# TG 64:12

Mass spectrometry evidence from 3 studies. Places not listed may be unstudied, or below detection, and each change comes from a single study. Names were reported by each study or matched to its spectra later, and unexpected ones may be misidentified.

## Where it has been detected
  blood plasma (Gadus morhua); 1 study
  ovary (Mytilus edulis); 1 study
  testis (Mytilus edulis); 1 study
  ocean water column (microbial community); 1 study